== Lipids of mammary adipose tissue from wild-type Wuzhishan pigs (negative-ion LC-MS) ==

Mammary fat was taken from adult female wild-type Wuzhishan minipigs after a 24-hour fast. These animals were controls in a study of pigs lacking both apolipoprotein E and the LDL receptor, two proteins that govern lipoprotein clearance and cholesterol handling. Lipids were extracted with methyl tert-butyl ether and profiled by C30 reversed-phase LC-MS in negative-ion mode.

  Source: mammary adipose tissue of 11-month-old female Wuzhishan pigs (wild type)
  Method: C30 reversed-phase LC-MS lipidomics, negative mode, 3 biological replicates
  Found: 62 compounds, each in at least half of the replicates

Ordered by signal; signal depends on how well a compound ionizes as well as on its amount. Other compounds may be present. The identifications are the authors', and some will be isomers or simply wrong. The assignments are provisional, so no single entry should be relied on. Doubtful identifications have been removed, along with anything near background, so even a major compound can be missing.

  Oleic acid
  Arachidonic acid
  TG 18:0_18:1_18:1
  Docosapentaenoic acid
  LPE 20:4
  LPC 18:2
  Stearic acid
  FA 20:2
  Cer 18:1;O2/16:0
  LPE 18:1
  Cholesterol sulfate
  Palmitic acid
  Adrenic acid
  LPC 18:1
  Gondoic acid
  DG 18:1_18:1
  MG 18:0
  LPC 16:0
  Cer 18:1;O2/24:0
  LPC 20:4
  MG 16:0
  Gb3 18:1;O2/16:0
  HexCer 18:1;O2/16:0
  PE P-18:1/22:6
  Cer 18:1;O2/18:0
  Cer 18:1;O2/22:0
  DG 18:1_18:2
  DG 16:1_18:1
  CL 18:2_18:2_18:2_18:2
  GM3 18:1;O2/16:0
  DG 16:0_18:0
  PE P-18:0/20:5
  Cer 18:1;O2/23:0
  Cer 18:1;O2/20:0
  LPE 22:4
  LPE P-16:0
  Palmitoleic acid
  LPI 20:4
  DG 18:0_18:1
  DG 18:0_18:0
  PE P-18:0_20:4
  Docosahexaenoic acid
  LPE 16:0
  LPC 20:3
  Dihomo-gamma-linolenic acid
  PE P-16:0/16:1
  Cer 18:0;O2/16:0
  PE P-18:0/22:6
  LPC 16:1
  PE 16:0_22:6
  LPC 22:5
  LPC P-16:0
  FA 24:1
  CAR 18:1
  LPE 22:6
  LPE 16:1
  PS 18:1_22:6
  CAR 16:0
  Cer 18:0;O2/22:0
  Myristic acid
  Behenic acid
  Palmitoylethanolamide

Free fatty acids lead the list, oleic acid above all, followed by arachidonic and docosapentaenoic acids. Negative-ion mode favours carboxylic acids and lysophospholipids, while triacylglycerols, the bulk of adipocyte lipid, ionize poorly here, so signal share is not a measure of abundance. Ceramides, mostly with 16:0 and 24:0 chains, and lysophosphatidylethanolamine 20:4 are also prominent.